Human fecal metabolites in patients with intracranial aneurysms, negative-ion LC-MS

Stool was collected within 48 hours of hospital admission from patients with an intracranial aneurysm. Some had a ruptured aneurysm causing bleeding around the brain (aneurysmal subarachnoid hemorrhage) and others an aneurysm that had not ruptured. Samples from all groups are pooled here. Small molecules were extracted with methanol and profiled by untargeted reversed-phase LC-MS in negative ion mode, which favours acids, sugars and nucleobases.

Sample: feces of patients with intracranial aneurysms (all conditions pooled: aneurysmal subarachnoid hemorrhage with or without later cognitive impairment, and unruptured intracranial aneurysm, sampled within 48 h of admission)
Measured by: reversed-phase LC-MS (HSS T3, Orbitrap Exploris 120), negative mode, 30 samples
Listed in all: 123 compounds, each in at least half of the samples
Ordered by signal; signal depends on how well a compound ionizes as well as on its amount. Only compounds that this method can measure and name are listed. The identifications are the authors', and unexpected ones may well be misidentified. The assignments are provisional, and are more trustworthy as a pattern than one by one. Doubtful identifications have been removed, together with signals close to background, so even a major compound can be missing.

Xanthine; Stercobilin; Malic acid; Glucuronic acid; 2-Hydroxyisocaproic acid; Phenyllactic acid; Succinic acid; Pantothenic acid; Glucose.
N-Acetylneuraminic acid; N-Acetylglutamic acid; Gluconic acid; Azelaic acid; 2-Hydroxy-3-methylbutyric acid; Hypoxanthine; Threonine; Suberic acid; Sebacic acid.
Thymidine; Orotic acid; 7alpha-Hydroxy-12-oxo-5beta-cholan-24-oic acid; 2'-Deoxyinosine; Lactic acid; N-Acetylglucosamine; N-Acetylleucine; Uric acid; p-Cresol sulfate.
Isolithocholic acid; Dodecanedioic acid; N-Acetylmethionine; Pseudouridine; Deoxyuridine; Uridine; Leu-Pro; LPE 16:0; 2-Oxoglutaric acid.
N-Acetylaspartic acid; 2-Hydroxyglutaric acid; 1-Methylxanthine; Glu-Gly; Ala-Ala; Maltose; Adipic acid; N-Acetylphenylalanine; Leu-Val.
Inosine; Fucose; 2-Hydroxyisobutyric acid; Glutamine; Gly-Leu; FA 18:1;O; Tryptophan; Glyceric acid; Pimelic acid.
Bilirubin; Indolelactic acid; 3-Hydroxymyristic acid; 13-HODE; gamma-Glu-Leu; Phosphate; Citric acid; Methylimidazoleacetic acid; LPC 18:2.
Tetradecanedioic acid; Glu-Ala; 3-Hydroxyhexadecanoic acid; N-Acetyltyrosine; Quinic acid; 3-Hydroxybutyric acid; Ferulic acid; 2-Aminoadipic acid; gamma-Glu-Val.
Glu-Leu; N-Acetylornithine; Tyr-Pro; Ala-Ile; Enterolactone; Enterodiol; Biotin; Val-Ile; Citramalic acid.
7-Methyluric acid; Methionine; Biliverdin; Pro-Thr; Dihydroorotic acid; Isocaproic acid; 4-Acetamidobutanoic acid; Glycerol 3-phosphate; LPE 18:2.
Guanosine; Mannitol; beta-Alanine; Hexadecanedioic acid; FA 18:2;O; Deoxyguanosine; Ser-Leu; Urolithin A; Isobutyrylglycine.
Mevalonic acid; Naringenin; Malonic acid; Oxalic acid; N-Acetylthreonine; 4-Hydroxyphenylpyruvic acid; PG 16:0_18:1; PE 16:0_18:1; LPE 16:1.
Glycitein; Caffeic acid; Tyr-Ile; Dihydroferulic acid; Phenol sulfate; Imidazolelactic acid; Taurodeoxycholic acid; 1,3,7-Trimethyluric acid; N-Acetylproline.
FA 20:2; 1,3-Dimethyluric acid; 3-Hydroxydodecanoic acid; LPE 20:4; Indoxyl sulfate; Hexanoylglycine.

Bile pigment breakdown products such as stercobilin rank near the top, as do microbial fermentation products like 2-hydroxyisocaproic acid, phenyllactic acid and succinic acid. Medium-chain dicarboxylic acids (azelaic, suberic, sebacic) and purine bases such as xanthine and hypoxanthine are also prominent. These are hospitalized patients, so diet, medication and acute illness may shape the profile, and annotations from an untargeted survey are putative.